== 11-Dehydrocorticosterone ==

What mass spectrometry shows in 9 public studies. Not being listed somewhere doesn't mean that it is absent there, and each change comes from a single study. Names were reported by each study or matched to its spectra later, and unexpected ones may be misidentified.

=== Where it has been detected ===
  blood serum (Mus musculus): 4 studies
  blood plasma (Rattus norvegicus): 2 studies
  blood plasma (Mus musculus): 1 study
  blood serum (Rattus norvegicus): 1 study

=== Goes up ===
  Saccharomyces boulardii vs none, both with acute pancreatitis — blood serum of C57BL/6 mice with cerulein-induced acute pancreatitis — 2.7× (n=6)
  IDPN-induced tic disorder model vs saline control — striatum of juvenile male Wistar rats — 2.6× (n=5)
  IDPN-induced tic disorder model vs saline control — thalamus of juvenile male Wistar rats — 1.9× (n=5)